# Serum metabolite changes 8 hours after intratracheal LPS in mice, positive-mode LC-MS

Male C57BL/6 mice received either lipopolysaccharide (LPS, 5 mg/kg) or saline into the trachea after 28 days on plain drinking water, and serum was collected 8 hours later. Intratracheal LPS models acute lung injury and provokes a systemic inflammatory response. Compound names come from untargeted database matching and are putative.

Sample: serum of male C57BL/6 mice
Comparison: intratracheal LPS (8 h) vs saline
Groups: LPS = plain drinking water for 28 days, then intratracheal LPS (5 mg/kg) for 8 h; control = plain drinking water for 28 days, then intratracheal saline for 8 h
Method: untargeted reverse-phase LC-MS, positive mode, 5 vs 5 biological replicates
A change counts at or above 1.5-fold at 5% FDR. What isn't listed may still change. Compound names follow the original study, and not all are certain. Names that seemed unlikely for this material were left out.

Of 102 compounds tested, 15 were higher and 17 lower in “LPS” than in “control”.

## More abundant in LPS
N1-Acetylspermidine; 3.2-fold
CAR 4:0;OH; 2.9-fold
CAR 14:2; 2.8-fold
Deoxyuridine; 2.4-fold
PE 16:0_22:6; 2.2-fold
CAR 12:1; 2.1-fold
CAR 18:2; 2.1-fold
CAR 18:1; 2.1-fold
CAR 16:0; 2-fold
2-Aminobutyric acid; 1.9-fold
CAR 18:0; 1.8-fold
CAR 6:0; 1.8-fold
N6,N6,N6-Trimethyllysine; 1.7-fold
Spermidine; 1.6-fold
CAR 20:4; 1.5-fold

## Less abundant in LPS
Indole-3-propionic acid; 20-fold
Genistein; 17-fold
Hypoxanthine; 9.6-fold
Biliverdin; 5.2-fold
LPC 22:4; 3.2-fold
Indole-3-acetic acid; 2.6-fold
Carnitine; 2.5-fold
Serotonin; 2.4-fold
CAR 3:0; 2.2-fold
Citrulline; 2-fold
LPC 20:2; 2-fold
LPC 20:3; 1.9-fold
Ornithine; 1.9-fold
gamma-Glu-Gly; 1.9-fold
LPC 20:5; 1.8-fold
Nicotinamide; 1.8-fold
Proline; 1.7-fold

Acylcarnitines of many chain lengths rise after LPS, as do N1-acetylspermidine and spermidine, products of polyamine metabolism. Indole-3-propionic acid, which gut bacteria make from tryptophan, falls sharply, as do genistein, hypoxanthine and biliverdin. Serotonin and free carnitine are also lower.